Liver metabolites in female C57BL/6 mice given repeated oral TCDD (10 µg/kg) versus sesame oil vehicle

Juvenile female C57BL/6 mice were gavaged every fourth day for 28 days with 2,3,7,8-tetrachlorodibenzo-p-dioxin (TCDD) in sesame oil, or with sesame oil alone, and polar metabolites in the liver were measured by targeted LC-MS/MS. TCDD is a persistent environmental contaminant that acts by activating the aryl hydrocarbon receptor (AhR), a ligand-activated transcription factor. In mouse liver it causes fat accumulation, inflammation and fibrosis, and it reshapes central carbon and amino acid metabolism.

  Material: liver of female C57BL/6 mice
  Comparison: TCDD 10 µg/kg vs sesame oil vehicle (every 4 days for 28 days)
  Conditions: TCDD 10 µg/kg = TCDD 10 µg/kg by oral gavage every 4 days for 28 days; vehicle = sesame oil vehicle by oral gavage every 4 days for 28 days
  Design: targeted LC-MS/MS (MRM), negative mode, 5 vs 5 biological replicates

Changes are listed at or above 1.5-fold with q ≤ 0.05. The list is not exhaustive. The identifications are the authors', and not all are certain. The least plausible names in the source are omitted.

Of 113 compounds tested, 3 were higher and 2 lower in “TCDD 10 µg/kg” than in “vehicle”.

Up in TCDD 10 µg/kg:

| metabolite | fold change | consistent replicates |
| --- | --- | --- |
| ADP | 7-fold | 5/5 |
| Adenine | 3.1-fold | 5/5 |
| GTP | 1.8-fold | 5/5 |

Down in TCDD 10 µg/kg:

| compound | fold change | consistent replicates |
| --- | --- | --- |
| Deoxyinosine | 3.9-fold | 5/5 |
| Galactose 1-phosphate | 2-fold | 5/5 |

The changes centre on purine metabolism: ADP, adenine and GTP are higher after TCDD, while deoxyinosine is lower. Galactose 1-phosphate is also lower. Tissue nucleotide levels are sensitive to how quickly the liver is frozen, so the nucleotide shifts should be read with caution.